# Metabolites annotated in mouse brain hemispheres after permanent middle cerebral artery occlusion (positive-mode LC-MS)

Before permanent occlusion of the middle cerebral artery, mice received either saline or an oral ketone ester, (R)-3-hydroxybutyl (R)-3-hydroxybutyrate, which is hydrolysed to 1,3-butanediol and 3-hydroxybutyrate and induces ketosis. The ischemic and contralateral hemispheres were collected separately, extracted in methanol and analysed by reverse-phase LC-MS in positive ion mode. This page lists the compounds annotated across all samples pooled.

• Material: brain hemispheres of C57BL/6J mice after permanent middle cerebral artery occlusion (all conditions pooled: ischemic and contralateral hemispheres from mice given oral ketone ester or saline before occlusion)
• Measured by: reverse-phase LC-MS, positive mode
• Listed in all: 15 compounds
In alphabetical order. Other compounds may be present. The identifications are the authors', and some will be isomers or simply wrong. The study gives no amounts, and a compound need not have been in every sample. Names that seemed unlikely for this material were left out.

• 1,3-Butanediol
• Aspartic acid
• CAR 12:0
• CAR 14:0
• CAR 16:0
• CAR 16:1
• CAR 18:0
• CAR 18:1
• CAR 20:4
• CAR 2:0
• CAR 4:0
• CAR 4:0;OH
• CAR 5:0
• CAR 6:0
• NAD+

Acylcarnitines make up most of the list, spanning acetylcarnitine and short chains through long-chain species up to an arachidonoyl (20:4) form; carnitine conjugates carry fatty acids into mitochondria for oxidation. Also annotated are 1,3-butanediol, which is one of the two parts of the administered ester, and a hydroxybutyrylcarnitine. Because saline-treated mice are pooled with ester-treated ones, these annotations cannot be assigned to either treatment group.